**12alpha-Hydroxy-3-oxo-5beta-cholanoic acid**

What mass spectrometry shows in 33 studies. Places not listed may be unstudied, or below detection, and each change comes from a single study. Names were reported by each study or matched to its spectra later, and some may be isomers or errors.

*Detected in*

feces (Homo sapiens): 9 studies
feces (Mus musculus): 7 studies
cecal contents (Mus musculus): 4 studies
colon contents (Mus musculus): 4 studies
blood plasma (Homo sapiens): 2 studies
rectal contents (Bos taurus): 1 study
feces (Bos taurus): 1 study
intestinal contents (Mus musculus): 1 study
cecal contents (Mus musculus with Clostridioides difficile): 1 study
feces (Mus musculus with Romboutsia ilealis): 1 study
blood serum (Mus musculus): 1 study
colonic contents (Mus musculus): 1 study
cecal content (Rattus norvegicus): 1 study

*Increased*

human blood plasma; Parkinson's disease vs healthy controls: 1.9× (n=20)

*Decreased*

cecal contents of male C57BL/6J mice; high-fat diet vs normal chow, both under normal light/dark cycle: 7.7× (n=6)
stool of human infants vs stool of postpartum mothers; infants vs their mothers, 3 months postpartum: 5.9× (n=41)
feces of female C57BL/6J mice; antibiotic treatment vs untreated: quantified only in control (n=8)